**Plasma lipids in FH-deficient renal cell carcinoma compared with people without a tumor**

Fumarate hydratase (FH) converts fumarate to malate in the citric acid cycle, and its loss, usually through an inherited mutation, drives an aggressive form of renal cell carcinoma. Plasma lipids from patients with FH-deficient renal cell carcinoma were compared by reverse-phase LC–MS with those of age- and sex-matched individuals without a tumor. Blood was collected at multiple centres without fasting or fixed timing.

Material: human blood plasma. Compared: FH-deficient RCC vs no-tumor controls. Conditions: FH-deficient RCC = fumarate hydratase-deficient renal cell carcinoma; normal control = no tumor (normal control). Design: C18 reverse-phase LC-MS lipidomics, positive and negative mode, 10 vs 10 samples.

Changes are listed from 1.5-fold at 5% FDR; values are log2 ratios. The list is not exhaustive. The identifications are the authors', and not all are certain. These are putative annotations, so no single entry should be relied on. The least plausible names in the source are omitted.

Of 207 compounds compared, 13 were higher and 26 lower in “FH-deficient RCC” than in “normal control”.

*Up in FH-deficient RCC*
  DG 18:0_18:1 [+1.9, 10/10 agree, q=0.01]
  TG 14:0_16:0_16:0 [+1.6, 10/10 agree, q=0.006]
  TG 16:0_16:0_16:0 [+1.5, 10/10 agree, q=0.001]
  TG 16:0_16:0_18:0 [+1.0, 10/10 agree, q=0.0005]
  DG 18:1_20:4 [+1.0, 9/10 agree, q=0.04]
  DG 18:1_18:1 [+0.9, 10/10 agree, q=0.04]
  TG 16:0_18:0_18:0 [+0.9, 9/10 agree, q=0.004]
  PI 34:2 [+0.8, 10/10 agree, q=0.003]
  Cer 18:0;O2/16:0 [+0.8, 10/10 agree, q=0.003]
  DG 18:1_18:2 [+0.8, 9/10 agree, q=0.05]
  Cer 18:1;O2/16:0 [+0.7, 9/10 agree, q=0.01]
  PC 32:1 [+0.7, 10/10 agree, q=0.003]
  PC 18:0_18:1 [+0.7, 10/10 agree, q=0.002]

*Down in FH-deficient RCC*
  LPC O-18:0 [-2.0, 10/10 agree, q=1e-05]
  LPC O-16:0 [-2.0, 10/10 agree, q=1e-05]
  LPC P-16:0 [-1.8, 10/10 agree, q=1e-05]
  LPC 15:0 [-1.8, 10/10 agree, q=2e-05]
  LPC P-18:0 [-1.8, 10/10 agree, q=0.0001]
  LPC 14:0 [-1.7, 10/10 agree, q=0.0005]
  LPC 17:0 [-1.6, 8/10 agree, q=0.01]
  LPC 16:1 [-1.6, 10/10 agree, q=1e-05]
  LPC 20:4 [-1.4, 10/10 agree, q=0.001]
  LPC 16:0 [-1.3, 10/10 agree, q=2e-05]
  LPC 20:2 [-1.3, 10/10 agree, q=0.001]
  LPC 20:1 [-1.2, 9/10 agree, q=0.006]
  LPC 20:3 [-1.2, 9/10 agree, q=0.02]
  CAR 18:2 [-1.2, 8/10 agree, q=0.04]
  LPC 22:6 [-1.1, 10/10 agree, q=0.003]
  LPC 22:5 [-1.0, 9/10 agree, q=0.01]
  CAR 16:1 [-1.0, 8/10 agree, q=0.04]
  PC 38:7 [-1.0, 9/10 agree, q=0.01]
  LPC 18:1 [-1.0, 9/10 agree, q=0.002]
  PC 18:2_20:4 [-1.0, 10/10 agree, q=0.02]
  LPC 20:5 [-0.9, 9/10 agree, q=0.03]
  PC O-42:6 [-0.9, 7/10 agree, q=0.05]
  SM 39:1;O2 [-0.8, 8/10 agree, q=0.05]
  Hex2Cer 18:1;O2/16:0 [-0.8, 9/10 agree, q=0.04]
  PC O-16:0/18:2 [-0.6, 8/10 agree, q=0.05]
  PC P-18:0/22:5 [-0.6, 9/10 agree, q=0.04]

Lysophosphatidylcholines dominate the decreases, spanning saturated, polyunsaturated, ether and plasmalogen species, whereas diacylglycerols and saturated triacylglycerols such as tripalmitoylglycerol are among the increases. Patients covered all disease stages, including metastatic disease, and were not fasted, so part of the lipid shift may reflect general illness or recent meals rather than FH loss itself.